**Glutarylcarnitine**

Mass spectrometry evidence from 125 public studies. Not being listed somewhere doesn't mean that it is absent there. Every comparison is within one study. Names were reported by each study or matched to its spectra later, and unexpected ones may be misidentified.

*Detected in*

blood plasma (Homo sapiens)	18 studies
liver (Mus musculus)	17 studies
blood serum (Homo sapiens)	10 studies
blood serum (Mus musculus)	8 studies
feces (Homo sapiens)	7 studies
feces (Mus musculus)	6 studies
urine (Homo sapiens)	4 studies
liver (Eleutheronema tetradactylum)	2 studies
blood serum (Gallus gallus)	2 studies
liver (Homo sapiens)	2 studies
intestinal contents (Larimichthys crocea)	2 studies
blood plasma (Mus musculus)	2 studies
cecal contents (Mus musculus)	2 studies
heart (Mus musculus)	2 studies
blood serum (Rattus norvegicus)	2 studies
blood serum (Sus scrofa)	2 studies
liver (Aquarana catesbeiana)	1 study
liver (Bos grunniens)	1 study
blood serum (Bos taurus)	1 study
blood plasma (Bos taurus)	1 study
semen (Capra hircus)	1 study
rumen fluid (Capra hircus)	1 study
hindgut (Cyprinus carpio)	1 study
hindgut (Cyprinus carpio with Aeromonas hydrophila)	1 study
intestinal contents (Cyprinus carpio)	1 study
brain (Eleutheronema tetradactylum)	1 study
cecal contents (Gallus gallus)	1 study
subcutaneous adipose tissue (Gallus gallus domesticus)	1 study
H1792 cells (Homo sapiens)	1 study
dried blood spot (Homo sapiens)	1 study
stomach (Homo sapiens)	1 study
left atrial appendage (Homo sapiens)	1 study
synovial fluid (Homo sapiens)	1 study
tear fluid (Homo sapiens)	1 study
seminal plasma (Homo sapiens)	1 study
vitreous humor (Homo sapiens)	1 study
biliary organoids (Homo sapiens)	1 study
bronchial epithelial lining fluid (Homo sapiens)	1 study
blood plasma (Homo sapiens with Trypanosoma brucei)	1 study
semen (Homo sapiens)	1 study
regulatory T cells (Homo sapiens)	1 study
anterior insular cortex (Macaca fascicularis)	1 study
parietal cortex (Macaca fascicularis)	1 study
primary visual cortex (Macaca fascicularis)	1 study
sperm (Mus musculus)	1 study
hepatocellular carcinoma (Mus musculus)	1 study
intestine (Mus musculus)	1 study
brain (Mus musculus)	1 study
lung (Mus musculus)	1 study
colonic contents (Mus musculus)	1 study
intestinal contents (Mus musculus)	1 study
intestinal contents (Mus musculus with Escherichia coli)	1 study
kidney (Mus musculus)	1 study
colon contents (Mus musculus)	1 study
visceral white adipose tissue (Mus musculus)	1 study
cerebral cortex (Mus musculus)	1 study
longissimus dorsi muscle (Ovis aries)	1 study
blood serum (Ovis aries)	1 study
blood plasma (Rattus norvegicus)	1 study
liver (Rattus norvegicus)	1 study
cecal contents (Rattus norvegicus)	1 study
intestinal contents (Siniperca chuatsi)	1 study
milk (Sus scrofa)	1 study

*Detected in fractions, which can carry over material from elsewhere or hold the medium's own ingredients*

urine, extracellular vesicles (Homo sapiens)	1 study

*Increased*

DSS-induced colitis vs healthy [colonic contents of male C57BL/6 mice]: 16-fold (n=8)
inflammatory bowel disease vs healthy controls [human feces]: 22-fold (n=43)
intermittent fasting vs control [liver tissue of mice with MAFLD-associated hepatocellular carcinoma]: 2.1-fold (n=5)
cigarette smoke vs filtered air, 3 months [lung of female ApoE-/- mice]: 2-fold (n=9)
cigarette smoke vs filtered air, 6 months [lung of female ApoE-/- mice]: 1.6-fold (n=9)

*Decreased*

lethal-dose etomidate vs control [right hepatic lobe of mice]: 2.7-fold (n=5)